== SQDG 16:0_18:1 ==

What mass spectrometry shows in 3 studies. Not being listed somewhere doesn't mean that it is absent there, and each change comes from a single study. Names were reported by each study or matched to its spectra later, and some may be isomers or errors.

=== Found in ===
• shoot (Arabidopsis thaliana)  1 study
• leaf (Camellia sinensis)  1 study
• berry (Vitis vinifera)  1 study

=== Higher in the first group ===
• shoots of 14-day-old Arabidopsis thaliana seedlings grown in vitro; tunicamycin (100 ng/ml) vs DMSO, ire1a ire1b double mutant: 2.3x (n=6)